# Ala-Trp

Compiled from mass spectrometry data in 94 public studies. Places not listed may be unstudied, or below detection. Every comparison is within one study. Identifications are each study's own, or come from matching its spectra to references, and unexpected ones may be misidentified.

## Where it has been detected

- feces (Mus musculus) [12 studies]
- feces (Homo sapiens) [9 studies]
- cecal contents (Mus musculus) [6 studies]
- liver (Mus musculus) [5 studies]
- colon contents (Mus musculus) [5 studies]
- blood plasma (Gallus gallus) [2 studies]
- blood serum (Homo sapiens) [2 studies]
- intestinal contents (Mus musculus) [2 studies]
- liver (Oncorhynchus mykiss) [2 studies]
- intestinal contents (Acrossocheilus fasciatus) [1 study]
- jejunal contents (Anas platyrhynchos) [1 study]
- abdomen (Apis mellifera) [1 study]
- mycelium (Aspergillus fumigatus) [1 study]
- fruiting body (Auricularia heimuer) [1 study]
- hemolymph (Bombus terrestris) [1 study]
- whole organism (Bombyx mori) [1 study]
- feces (Bos taurus) [1 study]
- MDBK cells (Bos taurus) [1 study]
- jejunal contents (Bos taurus) [1 study]
- rectal contents (Bos taurus) [1 study]
- colostrum (Bos taurus) [1 study]
- liver (Capra hircus) [1 study]
- feces (Cervus elaphus) [1 study]
- antler tip mesenchyme (Cervus nippon) [1 study]
- seed (Chenopodium quinoa) [1 study]
- intestinal contents (Cyprinus carpio) [1 study]
- blood plasma (Gallus gallus with Mycoplasma synoviae) [1 study]
- cecal contents (Gallus gallus) [1 study]
- cecum (Gallus gallus) [1 study]
- jejunal contents (Gallus gallus) [1 study]
- subcutaneous adipose tissue (Gallus gallus domesticus) [1 study]
- root (Glycine max) [1 study]
- HCT116 cells (Homo sapiens) [1 study]
- diabetic foot ulcer (Homo sapiens with Staphylococcus aureus) [1 study]
- nasal mucus (Homo sapiens) [1 study]
- urine (Homo sapiens) [1 study]
- intestinal contents (Larimichthys crocea) [1 study]
- intestinal contents (Micropterus salmoides) [1 study]
- duodenal contents (Mus musculus) [1 study]
- jejunal contents (Mus musculus) [1 study]
- ileal contents (Mus musculus) [1 study]
- jejunum (Mus musculus) [1 study]
- colon (Mus musculus) [1 study]
- feces (Mus musculus with Saccharomyces boulardii) [1 study]
- intestine (Mus musculus) [1 study]
- subcutaneous adipose tissue (Mus musculus) [1 study]
- colonic contents (Mus musculus) [1 study]
- gut contents (Mus musculus) [1 study]
- feces (Panthera tigris altaica) [1 study]
- gill (Penaeus vannamei) [1 study]
- phloem (Populus deltoides) [1 study]
- intestine (Seriola dumerili) [1 study]
- intestinal contents (Siniperca chuatsi) [1 study]
- cultured cells (Streptomyces virginiae) [1 study]
- colon contents (Sus scrofa) [1 study]
- fruiting body (Tremella fuciformis) [1 study]
- mycelium (Verticillium dahliae) [1 study]
- aerobic granular sludge (microbial community) [1 study]
- compost (microbial community with Agaricus bisporus) [1 study]
- hindgut (microbial community with Bombus terrestris) [1 study]

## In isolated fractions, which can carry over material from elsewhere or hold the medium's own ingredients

- cell suspension culture, soluble fraction (Arabidopsis thaliana) [1 study]
- cultured cells, culture medium (Bacillus sp. HC-1) [1 study]
- culture medium (Escherichia coli) [1 study]
- cultured cells, culture medium (Gordonia sp. HAEJ-1) [1 study]
- cultured cells, culture medium (Leucobacter sp. HA-1 with Bacillus sp. HC-1) [1 study]
- cultured cells, culture medium (Leucobacter sp. HA-1 with Gordonia sp. HAEJ-1) [1 study]
- cultured cells, culture medium (Rhizopus microsporus) [1 study]
- cultured cells, culture medium (Streptomyces sp. HU2014) [1 study]
- gut microbiome culture, culture medium (microbial community) [1 study]

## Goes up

- LPS+OVA airway inflammation vs PBS control, females [caecal contents of juvenile BALB/c mice]: 2.4× (n=5)
- confrontation culture with fungal pathogen vs KH13 grown alone [mycelium of Streptomyces strain KH13 (Streptomyces virginiae) scraped from CPDA plates]: 4× (n=3)

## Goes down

- broth after Fusobacterium mortiferum growth vs uninoculated broth [brain heart infusion broth culture medium of Fusobacterium mortiferum ATCC 25557]: 2.8× (n=4)
- E. coli-conditioned vs fresh DMEM/F12 medium [DMEM/F12 culture medium]: 4.6× (n=5)

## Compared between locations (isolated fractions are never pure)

- colonic vs duodenal contents, control mice [Mus musculus]: 3.1× lower (n=6)
- phloem vs leaf, untreated trees [Populus deltoides]: 530× higher (n=3)